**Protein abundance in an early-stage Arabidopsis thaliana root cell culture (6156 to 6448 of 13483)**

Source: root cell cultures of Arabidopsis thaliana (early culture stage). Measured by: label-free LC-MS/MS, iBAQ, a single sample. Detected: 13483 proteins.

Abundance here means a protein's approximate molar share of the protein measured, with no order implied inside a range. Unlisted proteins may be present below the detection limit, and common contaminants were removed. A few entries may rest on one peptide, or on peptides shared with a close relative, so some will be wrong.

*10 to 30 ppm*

| Gene name | Accession | Description |
| --- | --- | --- |
| A39 | Q9S9K4 | Aspartic proteinase 39 |
| AAE15 | Q8W471 | Long-chain-fatty-acid--[acyl-carrier-protein] ligase AEE15, chloroplastic |
| ABCB1 | Q9ZR72 | ABC transporter B family member 1 |
| ABCB24 | Q9M0G9 | ABC transporter B family member 24, mitochondrial |
| AIG2LD | A8MRP2 | AIG2-like protein D |
| ARI7 | Q84RR0 | Probable E3 ubiquitin-protein ligase ARI7 |
| At1g06010 | AT1G06010 | Basic leucine zipper/W2 domain protein |
| At1g14910 | P94017 | Putative clathrin assembly protein At1g14910 |
| At1g19370 | AT1G19370 | F18O14.9 |
| AT1G28760 | AT1G28760 |  |
| At1g44810 | Q9LPF0 | Probable transcription factor At1g44810 |
| At1g54610 | Q9ZVM9 | Probable serine/threonine-protein kinase At1g54610 |
| At1g64950 | AT1G64950 | Cytochrome P450 |
| At1g67360 | Q9FYF7 | REF/SRPP-like protein At1g67360 |
| At1g67980 | Q9C9W3 | Putative caffeoyl-CoA O-methyltransferase At1g67980 |
| At1g71170 | Q9C991 | Probable 3-hydroxyisobutyrate dehydrogenase-like 2, mitochondrial |
| At1g73090 | AT1G73090 | Uncharacterized protein At1g73090 |
| At1g75140 | Q9FRK5 | Uncharacterized membrane protein At1g75140 |
| At3g48800 | AT3G48800 | (thale cress) hypothetical protein |
| At3g52120 | Q94C11 | SURP and G-patch domain-containing protein 1-like protein |
| At3g54290 | AT3G54290 | At3g54290 |
| AT3G62200 | AT3G62200 |  |
| At4g01000 | AT4G01000 | At4g01000 |
| At4g09340 | AT4G09340 | Uncharacterized protein AT4g09340 |
| At4g14342 | P58728 | Uncharacterized protein At4g14342 |
| At4g17560 | Q8W463 | Large ribosomal subunit protein bL19cz |
| At4g34320 | Q9SYZ7 | UPF0496 protein At4g34320 |
| AT4G36580 | AT4G36580 |  |
| At5g01950 | AT5G01950 | non-specific serine/threonine protein kinase |
| At5g06420 | Q9FNG6 | Zinc finger CCCH domain-containing protein 51 |
| At5g09300 | Q84JL2 | 2-oxoisovalerate dehydrogenase subunit alpha 2, mitochondrial |
| At5g11430 | AT5G11430 | SPOC domain / Transcription elongation factor S-II protein |
| At5g47430 | B9DFV2 | E3 ubiquitin ligase PQT3-like |
| At5g50760 | AT5G50760 | SAUR-like auxin-responsive protein family |
| AT5G51260 | AT5G51260 |  |
| At5g54560 | AT5G54560 | KIB1-4 beta-propeller domain-containing protein |
| At5g56590 | Q9FJU9 | Glucan endo-1,3-beta-glucosidase 13 |
| At5g60170 | AT5G60170 | RNA binding (RRM/RBD/RNP motifs) family protein |
| At5g63000 | AT5G63000 | Complex I assembly factor TIMMDC1, mitochondrial |
| At5g63290 | AT5G63290 | Radical S-adenosyl methionine domain-containing protein 1, mitochondrial |
| ATG8B | Q9XEB5 | Autophagy-related protein 8b |
| BRM | Q6EVK6 | ATP-dependent helicase BRM |
| CHLH | Q9FNB0 | Magnesium-chelatase subunit ChlH, chloroplastic |
| CSTF77 | Q8GUP1 | Cleavage stimulation factor subunit 77 |
| DPBF3 | Q9LES3 | ABSCISIC ACID-INSENSITIVE 5-like protein 2 |
| ERDJ3A | Q9SR96 | DnaJ protein ERDJ3A |
| EXLA3 | Q9LZT5 | Expansin-like A3 |
| HSFA1B | O81821 | Heat stress transcription factor A-1b |
| KIN7C | Q8W5R6 | Kinesin-like protein KIN-7C, mitochondrial |
| LSF1 | F4J117 | Phosphoglucan phosphatase LSF1, chloroplastic |
| MET1 | Q94BS2 | Protein MET1, chloroplastic |
| MSL6 | Q9SYM1 | Mechanosensitive ion channel protein 6 |
| PAH1 | Q9SF47 | Phosphatidate phosphatase PAH1 |
| PARN | Q9LG26 | Poly(A)-specific ribonuclease PARN |
| PBS1 | Q9FE20 | Serine/threonine-protein kinase PBS1 |
| PDPK2 | Q4V3C8 | 3-phosphoinositide-dependent protein kinase 2 |
| PMP22 | Q9ZS51 | Peroxisomal membrane protein PMP22 |
| RDL2 | Q9LT77 | Probable cysteine protease RDL2 |
| RER1 | Q9FGP9 | Protein RETICULATA-RELATED 1, chloroplastic |
| RPS17A | P49205 | Small ribosomal subunit protein eS17z |
| RPS6 | Q8VY91 | Small ribosomal subunit protein bS6c |
| RUG3 | Q9FJG9 | RCC1 domain-containing protein RUG3, mitochondrial |
| SAUR16 | Q9T0J3 | Protein SMALL AUXIN UP-REGULATED RNA 16 |
| SDE3 | Q8GYD9 | Probable RNA helicase SDE3 |
| SERK2 | Q9XIC7 | Somatic embryogenesis receptor kinase 2 |
| SIZ1 | Q680Q4 | E3 SUMO-protein ligase SIZ1 |
| STY13 | Q9ZQ31 | Serine/threonine-protein kinase STY13 |
| TH2 | F4KFT7 | Bifunctional TH2 protein, mitochondrial |
| TPS6 | Q94AH8 | Alpha,alpha-trehalose-phosphate synthase [UDP-forming] 6 |
| VPS35C | A8R7K9 | Vacuolar protein sorting-associated protein 35C |

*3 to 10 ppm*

| Gene | Accession | Protein |
| --- | --- | --- |
| A70 | F4K956 | Pathogen-associated molecular patterns-induced protein A70 |
| AAE18 | Q84P17 | Probable acyl-activating enzyme 18, peroxisomal |
| AAO3 | Q7G9P4 | Abscisic-aldehyde oxidase |
| ABCA7 | Q9STT5 | ABC transporter A family member 7 |
| ABCG1 | O80946 | ABC transporter G family member 1 |
| ADF6 | Q9ZSK2 | Actin-depolymerizing factor 6 |
| AFB3 | Q9LPW7 | Protein AUXIN SIGNALING F-BOX 3 |
| AGD12 | Q9FVJ3 | ADP-ribosylation factor GTPase-activating protein AGD12 |
| AGD2 | Q84M96 | Probable aldo-keto reductase 2 |
| AGD4 | Q9SMX5 | ADP-ribosylation factor GTPase-activating protein AGD4 |
| ALIS3 | Q9SLK2 | ALA-interacting subunit 3 |
| AMI1 | Q9FR37 | Amidase 1 |
| APC1 | Q9FLS8 | Calcium-dependent mitochondrial ATP-magnesium/phosphate carrier protein 1 |
| APC7 | Q8VY89 | Anaphase-promoting complex subunit 7 |
| ARAC7 | O82480 | Rac-like GTP-binding protein ARAC7 |
| ARI5 | Q8L829 | Probable E3 ubiquitin-protein ligase ARI5 |
| ASF1A | Q9C9M6 | Probable histone chaperone ASF1A |
| At1g05785 | AT1G05785 | Got1/Sft2-like vescicle transport protein family |
| At1g08040 | AT1G08040 | Trimethylguanosine synthase (DUF707) |
| At1g13000 | AT1G13000 | Transmembrane protein, putative (DUF707) |
| At1g21350 | AT1G21350 | At1g21350 |
| At1g21850 | AT1G21850 | Sks8 |
| At1g23960 | Q8RXM6 | UPF0725 protein At1g23960 |
| At1g31830 | Q9C6S5 | Probable polyamine transporter At1g31830 |
| At1g34750 | Q9S9Z7 | Probable protein phosphatase 2C 10 |
| At1g35830 | AT1G35830 | VQ motif-containing protein |
| At1g49140 | Q9M9B4 | NADH dehydrogenase [ubiquinone] 1 beta subcomplex subunit 10-A |
| At1g52270 | AT1G52270 | Uncharacterized protein F19K6.11 |
| At1g52320 | AT1G52320 | Kinesin-like protein |
| At1g52540 | AT1G52540 | non-specific serine/threonine protein kinase |
| At1g60990 | Q681Y3 | Putative transferase At1g60990, chloroplastic |
| At1g61690 | AT1G61690 | At1g61690 |
| At1g64600 | AT1G64600 | At1g64600 |
| At1g67250 | AT1G67250 | (thale cress) hypothetical protein |
| At1g75170 | AT1G75170 | Sec14p-like phosphatidylinositol transfer family protein |
| At1g78040 | AT1G78040 | Pollen Ole e 1 allergen and extensin family protein |
| At1g78800 | AT1G78800 | Alpha-1,3/1,6-mannosyltransferase ALG2 |
| At2g03140 | AT2G03140 | Alpha/beta-Hydrolases superfamily protein |
| At2g19970 | AT2G19970 | At2g19970 |
| At2g39750 | O22285 | Probable methyltransferase PMT11 |
| At2g40280 | Q9SIZ3 | Probable methyltransferase PMT23 |
| At2g40770 | AT2G40770 | RING-finger, DEAD-like helicase, PHD and SNF2 domain-containing protein |
| At2g41900 | P93755 | Zinc finger CCCH domain-containing protein 30 |
| At2g46320 | AT2G46320 | Mitochondrial substrate carrier family protein |
| At3g05130 | AT3G05130 | Uncharacterized protein |
| At3g05850 | AT3G05850 | (thale cress) hypothetical protein |
| At3g08930 | Q9SR93 | LIMR family protein At3g08930 |
| At3g09850 | AT3G09850 | G-patch domain-containing protein |
| At3g12410 | AT3G12410 | (thale cress) hypothetical protein |
| At3g15140 | Q8W566 | Uncharacterized exonuclease domain-containing protein At3g15140 |
| At3g19990 | AT3G19990 | Uncharacterized protein At3g19990 |
| At3g20650 | Q9LHQ7 | mRNA cap guanine-N(7) methyltransferase 1 |
| At3g21290 | AT3G21290 | (thale cress) hypothetical protein |
| At3g29170 | AT3G29170 | (thale cress) hypothetical protein |
| At3g47560 | AT3G47560 | Alpha/beta-Hydrolases superfamily protein |
| At3g48470 | AT3G48470 | Uncharacterized protein |
| AT3G48720 | AT3G48720 |  |
| At3g49000 | AT3G49000 | DNA-directed RNA polymerase III subunit RPC3 |
| At3g51010 | AT3G51010 | (thale cress) hypothetical protein |
| At3g54970 | AT3G54970 | D-aminoacid aminotransferase-like PLP-dependent enzymes superfamily protein |
| At3g55890 | Q9LY56 | Protein yippee-like At3g55890 |
| At3g56680 | AT3G56680 | Single-stranded nucleic acid binding R3H protein |
| At3g60680 | AT3G60680 | Uncharacterized protein |
| AT3G62860 | AT3G62860 |  |
| At4g02630 | AT4G02630 | non-specific serine/threonine protein kinase |
| At4g10100 | Q9S7A3 | Molybdopterin synthase sulfur carrier subunit |
| At4g10955 | Q680C0 | GDSL esterase/lipase At4g10955 |
| At4g14385 | AT4G14385 | Chromatin modification-related protein MEAF6 |
| At4g15790 | AT4G15790 | Uncharacterized protein |
| At4g20460 | Q9SUN3 | Probable UDP-arabinose 4-epimerase 3 |
| At4g22390 | Q9SUY0 | F-box protein At4g22390 |
| At4g24100 | AT4G24100 | Protein kinase domain-containing protein |
| At4g24610 | AT4G24610 | Pesticidal crystal cry8Ba protein |
| At4g26450 | P0CB21 | Uncharacterized protein At4g26450 |
| At4g28990 | AT4G28990 | (thale cress) hypothetical protein |
| At4g32590 | AT4G32590 | 2Fe-2S ferredoxin-type domain-containing protein |
| AT4G36980 | AT4G36980 |  |
| At5g03440 | AT5G03440 | (thale cress) hypothetical protein |
| At5g06480 | AT5G06480 | At5g06480 |
| At5g07960 | Q9SD88 | Protein Asterix |
| At5g11640 | AT5G11640 | Thioredoxin superfamily protein |
| At5g12310 | AT5G12310 | AT5g19430/F7K24_180 |
| AT5G13240 | AT5G13240 |  |
| At5g15025 | AT5G15025 | Paired amphipathic helix Sin3-like protein |
| At5g15760 | Q9LFV0 | Small ribosomal subunit protein cS23y |
| AT5G17340 | AT5G17340 |  |
| At5g18850 | AT5G18850 | Low-density receptor-like protein |
| At5g35200 | Q9LHS0 | Putative clathrin assembly protein At5g35200 |
| AT5G38340 | AT5G38340 |  |
| At5g39960 | AT5G39960 | GTPase Der |
| AT5G43100 | AT5G43100 |  |
| AT5G43310 | AT5G43310 |  |
| At5g47310 | AT5G47310 | (thale cress) hypothetical protein |
| AT5G50340 | AT5G50340 |  |
| AT5G51080 | AT5G51080 |  |
| At5g51960 | AT5G51960 | (thale cress) hypothetical protein |
| At5g53090 | AT5G53090 | NAD(P)-binding Rossmann-fold superfamily protein |
| At5g56140 | Q9FKT4 | KH domain-containing protein At5g56140 |
| At5g64090 | AT5G64090 | Hyccin |
| At5g66000 | AT5G66000 | Uncharacterized protein At5g66000 |
| At5g66010 | AT5G66010 | RRM domain-containing protein |
| At5g66230 | AT5G66230 | Chalcone-flavonone isomerase family protein |
| At5g66810 | AT5G66810 | CTLH domain-containing protein |
| ATEXO70E1 | AT3G29400 |  |
| ATG1B | F4JBP3 | Serine/threonine-protein kinase ATG1b |
| ATP1 | Q9LU63 | Probable pterin-4-alpha-carbinolamine dehydratase, chloroplastic |
| ATPC2 | Q01909 | ATP synthase gamma chain 2, chloroplastic |
| AUG2 | O48767 | AUGMIN subunit 2 |
| AUL1 | Q9FWS1 | Auxilin-like protein 1 |
| AVT1A | O80668 | Amino acid transporter AVT1A |
| BASS6 | Q8VYY4 | Probable sodium/metabolite cotransporter BASS6, chloroplastic |
| BRCC36B | AT3G06820 |  |
| CCR4-4 | A8MS41 | Carbon catabolite repressor protein 4 homolog 4 |
| CDKE-1 | Q84TI6 | Cyclin-dependent kinase E-1 |
| CESA1 | O48946 | Cellulose synthase A catalytic subunit 1 [UDP-forming] |
| CG1 | Q9FWS3 | Zinc finger CCCH domain-containing protein 16 |
| CHR7 | F4JTF6 | CHD3-type chromatin-remodeling factor CHR7 |
| CKB3 | O81275 | Casein kinase II subunit beta-3 |
| CKL5 | Q9ZUP4 | Casein kinase 1-like protein 5 |
| COBL2 | Q8L8Q7 | COBRA-like protein 2 |
| COX19-2 | AT1G69750 |  |
| CXE11 | Q9LK21 | Probable carboxylesterase 11 |
| CYP21-3 | Q94A16 | Peptidyl-prolyl cis-trans isomerase CYP21-3, mitochondrial |
| D6PKL2 | Q39183 | Serine/threonine-protein kinase D6PKL2 |
| DBP | O80837 | Remorin |
| DEG15 | Q8VZD4 | Glyoxysomal processing protease, glyoxysomal |
| DER2.2 | Q9ZS88 | Derlin-2.2 |
| DI19-2 | Q8GWK1 | Protein DEHYDRATION-INDUCED 19 homolog 2 |
| DPL1 | Q9C509 | Sphingosine-1-phosphate lyase |
| EXPA20 | Q9SZM1 | Expansin-A20 |
| FKBP16-3 | O22870 | Peptidyl-prolyl cis-trans isomerase FKBP16-3, chloroplastic |
| FRS8 | Q9S793 | Protein FAR1-RELATED SEQUENCE 8 |
| FTB | Q38920 | Protein farnesyltransferase subunit beta |
| FUC1 | Q8GW72 | Alpha-L-fucosidase 1 |
| GAUT10 | Q9SKT6 | Probable galacturonosyltransferase 10 |
| GGH2 | O65355 | Gamma-glutamyl hydrolase 2 |
| GMI1 | F4KFS5 | Structural maintenance of chromosomes flexible hinge domain-containing protein GMI1 |
| GPL3 | Q9SJM4 | GLABROUS1 enhancer-binding protein-like 3 |
| gpmA1 | Q9LM13 | 2,3-bisphosphoglycerate-dependent phosphoglycerate mutase 1 |
| GR1 | Q9ZRT1 | Protein gamma response 1 |
| GSTU1 | Q9ZW30 | Glutathione S-transferase U1 |
| GT-3B | O80450 | Trihelix transcription factor GT-3b |
| HCF101 | Q6STH5 | Fe-S cluster assembly factor HCF101, chloroplastic |
| HHP3 | Q9ZUH8 | Heptahelical transmembrane protein 3 |
| HIC | Q9ZUZ0 | 3-ketoacyl-CoA synthase 13 |
| HRD1B | Q6NPT7 | ERAD-associated E3 ubiquitin-protein ligase HRD1B |
| IMP1A | Q6NLT8 | Mitochondrial ATP-independent inner membrane protease subunit 1a |
| INVA | Q9FXA8 | Alkaline/neutral invertase A, mitochondrial |
| IPK1 | Q93YN9 | Inositol-pentakisphosphate 2-kinase |
| ISA3 | Q9M0S5 | Isoamylase 3, chloroplastic |
| KIN10C | F4KEC6 | Kinesin-like protein KIN-10C |
| KIN4C | F4K0J3 | Kinesin-like protein KIN-4C |
| KINB1 | Q84VQ1 | SNF1-related protein kinase regulatory subunit beta-1 |
| LPR2 | Q949X9 | Multicopper oxidase LPR2 |
| LPXD2 | F4JIP6 | Probable UDP-3-O-acylglucosamine N-acyltransferase 2, mitochondrial |
| MED15A | F4I171 | Mediator of RNA polymerase II transcription subunit 15a |
| ML4 | Q9LYN7 | Protein MEI2-like 4 |
| MNS2 | Q8H116 | Mannosyl-oligosaccharide 1,2-alpha-mannosidase MNS2 |
| MON1 | Q9SKN1 | Vacuolar fusion protein MON1 homolog |
| MRF2 | O80548 | MA3 DOMAIN-CONTAINING TRANSLATION REGULATORY FACTOR 2 |
| MRS2-2 | Q9FLG2 | Magnesium transporter MRS2-2 |
| MSL2 | Q56X46 | Mechanosensitive ion channel protein 2, chloroplastic |
| MTB | Q94AI4 | N6-adenosine-methyltransferase non-catalytic subunit MTB |
| MUR3 | Q7XJ98 | Xyloglucan galactosyltransferase MUR3 |
| NCER2 | Q304B9 | Neutral ceramidase 2 |
| NDC80 | Q9M1G5 | Kinetochore protein NDC80 homolog |
| NFYC2 | Q8LCG7 | Nuclear transcription factor Y subunit C-2 |
| NPC6 | Q8H965 | Non-specific phospholipase C6 |
| NRPD3B | Q39212 | DNA-directed RNA polymerases IV and V subunit 3B |
| NSH3 | Q8RY23 | Nucleoside hydrolase 3 |
| ORP1C | Q8L751 | Oxysterol-binding protein-related protein 1C |
| PAB7 | Q9ZQA8 | Polyadenylate-binding protein 7 |
| PDF1A | Q9FV53 | Peptide deformylase 1A, chloroplastic/mitochondrial |
| PDLP2 | Q6NM73 | Plasmodesmata-located protein 2 |
| PFK4 | Q9FKG3 | ATP-dependent 6-phosphofructokinase 4, chloroplastic |
| PIP1.4 | Q39196 | Probable aquaporin PIP1-4 |
| PLR3 | O65679 | Probable pinoresinol-lariciresinol reductase 3 |
| PRA1A3 | Q8W115 | PRA1 family protein A3 |
| PRMT16 | Q944R7 | Protein arginine N-methyltransferase 1.6 |
| PRP40B | F4JCC1 | Pre-mRNA-processing protein 40B |
| PSS1 | F4HXY7 | CDP-diacylglycerol--serine O-phosphatidyltransferase 1 |
| PVA42 | Q8VYN2 | Vesicle-associated protein 4-2 |
| QCR7-2 | F4JWS8 | Cytochrome b-c1 complex subunit 7-2, mitochondrial |
| RABH1A | Q9LV79 | Ras-related protein RABH1a |
| REF6 | Q9STM3 | Lysine-specific demethylase REF6 |
| RPL13AC | Q9SVR0 | Large ribosomal subunit protein uL13x |
| RPL28 | O22795 | Large ribosomal subunit protein bL28c |
| RPS20 | Q9ASV6 | Small ribosomal subunit protein bS20c |
| RPS27AA | P59271 | Ubiquitin-ribosomal protein eS31z fusion protein |
| RTNLB8 | Q9SS37 | Reticulon-like protein B8 |
| SAG101 | Q4F883 | Senescence-associated carboxylesterase 101 |
| SCPL46 | Q8VY01 | Serine carboxypeptidase-like 46 |
| SCYL2B | Q9C9H8 | SCY1-like protein 2 B |
| SDR2b | Q9ZUH5 | Short-chain dehydrogenase/reductase 2b |
| SFR2 | Q93Y07 | Galactolipid galactosyltransferase SFR2, chloroplastic |
| SHL | Q9FEN9 | Chromatin remodeling protein SHL |
| SHR | Q9SZF7 | Protein SHORT-ROOT |
| SLD1 | Q9ZRP7 | Delta(8)-fatty-acid desaturase 1 |
| SLK1 | Q0WVM7 | Probable transcriptional regulator SLK1 |
| SMC2-2 | Q9SN90 | Structural maintenance of chromosomes protein 2-2 |
| SOT12 | P52839 | Cytosolic sulfotransferase 12 |
| SRS2 | O65517 | Protein SHI RELATED SEQUENCE 2 |
| STM | Q38874 | Homeobox protein SHOOT MERISTEMLESS |
| SUVH3 | Q9C5P4 | Histone-lysine N-methyltransferase, H3 lysine-9 specific SUVH3 |
| TBL16 | F4K5L5 | Protein trichome birefringence-like 16 |
| TCP21 | Q9FTA2 | Transcription factor TCP21 |
| TIM14-3 | Q9LYY2 | Mitochondrial import inner membrane translocase subunit TIM14-3 |
| TNO1 | F4I9A2 | Trans-Golgi network-localized SYP41-interacting protein 1 |
| TOC75-4 | Q5IZC8 | Protein TOC75-4, chloroplastic |
| TOP3A | Q9LVP1 | DNA topoisomerase 3-alpha |
| TOP6B | Q9C5V6 | DNA topoisomerase 6 subunit B |
| TOUSLED | Q39238 | Serine/threonine-protein kinase TOUSLED |
| TYRAAT1 | Q944B6 | Arogenate dehydrogenase 1, chloroplastic |
| UBC23 | Q9ZVX1 | Probable ubiquitin-conjugating enzyme E2 23 |
| UGT89C1 | Q9LNE6 | Flavonol 7-O-rhamnosyltransferase |
| URGT2 | Q9LPU2 | UDP-rhamnose/UDP-galactose transporter 2 |
| VLN1 | O81643 | Villin-1 |
| VPS15 | Q9M0E5 | Serine/threonine-protein kinase VPS15 |
| WNK6 | Q8S8Y8 | Probable serine/threonine-protein kinase WNK6 |
| WRKY1 | Q9SI37 | WRKY transcription factor 1 |
| WRKY20 | Q93WV0 | Probable WRKY transcription factor 20 |
| XTH20 | Q9FI31 | Xyloglucan endotransglucosylase/hydrolase protein 20 |
| YIP4B | Q93VH1 | Protein YIP4b |